Metabolites of cultured human primary regulatory T cells transfected with control siRNA (HILIC positive mode)

Human primary regulatory T cells were grown in RPMI 1640 with fetal bovine serum and transfected with a non-targeting siRNA. They serve as the control for knockdown of MCT1, a monocarboxylate transporter that carries lactate across the cell membrane. Polar metabolites and lipids in cell extracts were measured by hydrophilic-interaction liquid chromatography-mass spectrometry in positive ion mode.

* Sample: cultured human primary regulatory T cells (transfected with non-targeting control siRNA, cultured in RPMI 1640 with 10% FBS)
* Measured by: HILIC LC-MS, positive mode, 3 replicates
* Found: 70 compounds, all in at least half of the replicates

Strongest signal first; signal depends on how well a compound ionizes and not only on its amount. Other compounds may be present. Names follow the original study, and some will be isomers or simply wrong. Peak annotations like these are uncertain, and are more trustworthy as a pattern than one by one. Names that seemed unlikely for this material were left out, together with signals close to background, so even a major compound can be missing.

1. Hypoxanthine
2. CAR 2:0
3. PC 16:0_18:2
4. PC 16:0_16:0
5. SM 34:1;O2
6. PC 18:1_18:1
7. Carnitine
8. Arginine
9. PC 18:0_18:1
10. Nicotinamide
11. Guanine
12. CAR 3:0
13. Glutamic acid
14. Betaine
15. Phenylalanine
16. PC P-18:0/20:4
17. PC 16:0_22:6
18. Glutamine
19. PC O-16:0/18:1
20. CAR 5:0
21. ADMA
22. Creatine
23. PS 18:0_18:1
24. LPC 18:0
25. LPC 16:0
26. N6,N6,N6-Trimethyllysine
27. 3-Hydroxybutyrylcarnitine
28. PE 18:0_18:2
29. Valine
30. Histidine
31. CAR 4:0
32. PS 18:0_20:4
33. PC 14:0_16:0
34. Tyrosine
35. PC 18:0_22:6
36. Sphingosine
37. Creatinine
38. CAR 16:0
39. PI 18:0_20:4
40. PE 16:0_18:2
41. Methionine
42. Lysine
43. LPC 18:1
44. CAR 6:0
45. Pantothenic acid
46. Adenine
47. CAR 18:0
48. LPE 18:0
49. AMP
50. PS 16:0_18:1
51. SM 18:1;O2/18:1
52. Cholesterol
53. 1-Methyladenosine
54. N6-Acetyllysine
55. Thiamine
56. CDP-choline
57. CAR 14:0
58. Methionine sulfoxide
59. Adenosine
60. LPE 16:0
61. Uridine
62. Glycerophosphoethanolamine
63. N-Acetylneuraminic acid
64. GMP
65. CMP
66. S-Adenosylhomocysteine
67. Glutathione
68. Dimethylglycine
69. Cer 18:1;O2/16:0
70. Glutarylcarnitine

Hypoxanthine, a purine breakdown product, gives the strongest signal. Acetylcarnitine ranks high, as does free carnitine, the carrier that moves long-chain fatty acids into mitochondria. Phosphatidylcholines and sphingomyelin, the main membrane lipids, fill much of the remaining top of the list.